Nonanal

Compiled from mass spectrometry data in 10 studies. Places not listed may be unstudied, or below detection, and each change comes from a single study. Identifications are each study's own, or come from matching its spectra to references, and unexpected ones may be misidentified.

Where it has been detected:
• berry (Vitis vinifera) [2 studies]
• feces (Ailuropoda melanoleuca) [1 study]
• blood plasma (Homo sapiens) [1 study]
• feces (Homo sapiens) [1 study]
• beer residue (Hordeum vulgare with Triticum dicoccon) [1 study]
• longissimus dorsi muscle (Oryctolagus cuniculus) [1 study]
• anogenital region body odor (Suricata suricatta) [1 study]
• wine (Vitis vinifera with Saccharomyces cerevisiae with Torulaspora delbrueckii with Lachancea thermotolerans with Pichia kluyveri with Metschnikowia pulcherrima with Starmerella bacillaris with Kazachstania aerobia) [1 study]
• salt marsh sediment (microbial community) [1 study]

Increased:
• water deficit vs irrigated, 93 days after anthesis (harvest) — berries of field-grown Vitis vinifera cv. Tocai Friulano grapevines — 2.8× (n=3)